**Metabolites of Ixodes scapularis ISE6 tick cells 1 h after exposure to Borrelia burgdorferi (1 to 160 of 480)**

ISE6 embryonic cells from the tick Ixodes scapularis were exposed to Borrelia burgdorferi, the spirochete that causes Lyme disease, for 1 h and then pelleted for metabolite profiling. The spirochetes were grown in BSK-II medium, then washed and resuspended in modified L15C medium before being added at a high ratio of bacteria to cells.

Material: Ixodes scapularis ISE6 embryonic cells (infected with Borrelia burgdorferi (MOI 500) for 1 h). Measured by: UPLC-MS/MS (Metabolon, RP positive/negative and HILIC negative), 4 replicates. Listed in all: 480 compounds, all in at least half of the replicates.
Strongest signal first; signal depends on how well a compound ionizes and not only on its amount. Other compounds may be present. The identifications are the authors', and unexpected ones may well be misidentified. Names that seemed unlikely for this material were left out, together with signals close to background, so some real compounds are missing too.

rank	molecule
1	Proline
2	Glutamic acid
3	Glutamine
4	Betaine
5	Arginine
6	Phenylalanine
7	4-Guanidinobutanoic acid
8	Threonine
9	Methionine
10	Valine
11	Alanine
12	Asparagine
13	Isoleucine
14	Leucine
15	Choline
16	Carnitine
17	Glutathione
18	Serine
19	Oleic acid or Vaccenic acid
20	Glycerophosphoethanolamine
21	PC 18:0_18:1
22	Malic acid
23	Creatine
24	PC 18:1_18:1
25	Phosphocholine
26	Lysine
27	Aspartic acid
28	CAR 2:0
29	Glycerophosphocholine
30	AMP
31	Deoxycarnitine
32	PC 16:0_18:1
33	Nicotinic acid
34	Phosphate
35	PE 18:1_18:1
36	Stearic acid
37	CAR 3:0
38	Glycine
39	Pyroglutamine (tentative)
40	Cer 18:0;O2/18:0 (tentative)
41	SM 36:0;O2 (tentative)
42	SM 38:0;O2 (tentative)
43	myo-Inositol
44	Palmitic acid
45	SM 38:2;O2 (tentative)
46	2-Oxoglutaric acid
47	PE 18:0_18:1
48	Succinic acid
49	PE P-18:0/18:2 (tentative)
50	Cer 18:0;O2/16:0
51	SM 18:0;O2/16:0 (tentative)
52	Cer 18:1;O2/18:0 (tentative)
53	Cytidine
54	SM 18:1;O2/22:1 or SM 18:2;O2/22:0 or SM 16:1;O2/24:1 (tentative)
55	PS 18:0_18:1
56	Glucose
57	Cysteine
58	Cer 38:1;O2 (tentative)
59	Tryptophan
60	Tyrosine
61	Hydroxyproline
62	SM 34:1;O2
63	PC 18:1_18:2 (tentative)
64	3-Hydroxy-3-methylglutaric acid
65	Histidine
66	SPB 20:1;O2 (tentative)
67	SM 38:1;O2 (tentative)
68	PC 16:0_16:0
69	Cer 18:1;O2/16:0
70	Phosphoserine
71	PE P-18:0/18:1
72	SM 18:0;O2/22:0 (tentative)
73	PI 18:0_18:1 (tentative)
74	Creatinine
75	PC 16:0_16:1 (tentative)
76	SM 18:1;O2/22:0 (tentative)
77	SM 18:1;O2/18:1 or SM 18:2;O2/18:0
78	N-Acetylglucosamine or N-Acetylgalactosamine
79	Fumaric acid
80	Guanidoacetic acid
81	PS 18:1_18:1
82	Pantothenic acid
83	PE 16:0_18:1
84	Imidazoleacetic acid
85	Methionine sulfoxide
86	Uridine
87	PE 18:1_18:2 (tentative)
88	Spermidine
89	Cholesterol
90	Linoleic acid
91	SM 18:1;O2/18:0
92	3-Methylhistidine
93	5-Aminopentanoic acid
94	Lactic acid
95	Cer 18:2;O2/18:0 (tentative)
96	gamma-Glu-Cys
97	PE 16:0_18:2
98	3-Methyl-2-oxovaleric acid
99	3-Amino-2-piperidone
100	N6,N6,N6-Trimethyllysine
101	Cytosine
102	PI 18:1_18:1
103	Glutathione disulfide
104	EPA
105	Palmitoleic acid
106	PE P-18:0/20:4 (tentative)
107	UDP-glucuronic acid
108	Sphinganine
109	Argininosuccinic acid
110	Pyroglutamic acid
111	Citrulline
112	gamma-Glu-Thr
113	Adenine
114	gamma-Glu-Val
115	Ketoleucine
116	PE 18:0_20:4
117	beta-Alanine
118	LPE P-18:1 (tentative)
119	Pipecolic acid
120	2-Hydroxyglutaric acid
121	Fructoselysine
122	PE 18:1_20:4 (tentative)
123	Agmatine
124	5'-Methylthioadenosine
125	1-Methylhistidine
126	Pyridoxal
127	Pro-Hyp
128	gamma-Glu-Ala
129	Phosphoethanolamine
130	CAR 5:0
131	Hypotaurine
132	PC P-16:0/18:1 (tentative)
133	PC 18:0_18:0
134	Ergothioneine
135	Myristic acid
136	PC 14:0_16:0
137	Erythronic acid (tentative)
138	PC 16:0_18:3 (tentative)
139	3-Aminoisobutyric acid
140	Pro-Gly
141	SM 18:2;O2/16:0 or SM 18:1;O2/16:1 (tentative)
142	S-(1,2-Dicarboxyethyl)glutathione
143	LPE 18:0
144	3-Methyl-2-oxobutanoic acid
145	FA 18:3
146	PC 16:0_20:4
147	CAR 18:1
148	LPE P-18:0 (tentative)
149	PC 18:0_20:4
150	Galactose 1-phosphate
151	Arachidic acid
152	Cys-Gly
153	SM 33:1;O2 (tentative)
154	LPE 18:1
155	PG 16:0_18:1
156	PE 16:0_20:4 (tentative)
157	Pyruvic acid
158	SM 18:1;O2/24:1 or SM 18:2;O2/24:0 (tentative)
159	Sulfate (tentative)
160	PI 16:0_18:1 (tentative)

Amino acids dominate, led by proline and glutamate, with betaine, glutamine and arginine close behind. Because of the large number of spirochetes added, the pellet probably includes bacterial material alongside the tick cells.